## Salix songarica flowers and leaves from two Xinjiang sites: negative-mode metabolite profiles

Flowers and leaves of the willow Salix songarica were collected at two locations in Xinjiang, China, Shihezi and Wusu, and profiled by untargeted reversed-phase LC–MS in negative ionization mode. The design crosses tissue type with geographical origin. Differences between sites can reflect local climate, soil, tree genotype and the developmental stage at the time of collection.

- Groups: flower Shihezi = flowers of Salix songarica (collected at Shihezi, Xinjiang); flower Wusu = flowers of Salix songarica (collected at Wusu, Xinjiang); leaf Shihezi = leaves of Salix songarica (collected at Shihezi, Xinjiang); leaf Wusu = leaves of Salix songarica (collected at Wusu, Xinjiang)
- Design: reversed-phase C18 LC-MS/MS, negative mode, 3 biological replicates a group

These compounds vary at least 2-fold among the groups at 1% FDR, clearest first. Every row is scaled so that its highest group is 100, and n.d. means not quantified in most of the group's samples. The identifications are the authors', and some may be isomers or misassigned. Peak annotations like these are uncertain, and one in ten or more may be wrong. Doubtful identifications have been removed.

Molecule	flower Shihezi	flower Wusu	leaf Shihezi	leaf Wusu
3-Dehydroshikimic acid	2	1	100	13
Quercetin 3-O-glucuronide	100	11	3	6
Tremulacin	1	11	10	100
UDP-N-acetylglucosamine	100	80	4	17
UDP-galactose	100	93	3	27
Pheophorbide A	9	41	79	100
Luteolin	100	10	5	10
2,4-Dihydroxybenzoic acid	11	11	100	21
LPC 18:2	92	100	64	13
Procyanidin B1	100	67	15	16
Glutathione	13	31	100	46
Galacturonic acid	100	43	14	56
2-Oxoglutaric acid	99	100	42	17
LPE 18:2	48	100	90	18
9,10-DiHOME	100	89	23	22

Luteolin and quercetin 3-O-glucuronide peak sharply in Shihezi flowers. The nucleotide sugars UDP-galactose and UDP-N-acetylglucosamine are high in flowers from both sites, whereas pheophorbide A, a chlorophyll catabolite, is highest in leaves. Willows are dioecious and the sex of the sampled catkins is not stated, which could contribute to differences between flower groups.